**Metabolites in YPDM conditioned by Weissella confusa AR1038 (LC-MS, negative mode)**

Weissella confusa, a heterofermentative lactic acid bacterium, was grown in YPDM, a medium based on yeast extract, peptone and dextrose. The bacteria were then removed by sterile filtration, and the conditioned medium was profiled by untargeted LC-MS before any yeast was grown in it.

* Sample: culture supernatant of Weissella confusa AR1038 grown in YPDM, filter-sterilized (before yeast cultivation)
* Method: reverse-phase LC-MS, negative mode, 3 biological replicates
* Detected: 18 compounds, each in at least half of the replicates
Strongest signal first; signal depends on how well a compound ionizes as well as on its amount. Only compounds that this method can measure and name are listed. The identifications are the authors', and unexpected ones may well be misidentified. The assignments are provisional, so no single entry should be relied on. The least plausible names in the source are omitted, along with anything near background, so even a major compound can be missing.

* Tyrosine
* Tryptophan
* Pyroglutamic acid
* Pantothenic acid
* Lactic acid
* N-Acetylornithine
* Phenyllactic acid
* Oleic acid
* Histidine
* Hydroxyphenyllactic acid
* Xanthine
* 2-Hydroxyisocaproic acid
* Gly-Leu
* Glutamic acid
* Citric acid
* Malic acid
* Methionine
* Uridine

Alongside amino acids carried over from the medium, lactic acid, phenyllactic acid and hydroxyphenyllactic acid rank fairly high; these are typical fermentation products of lactic acid bacteria.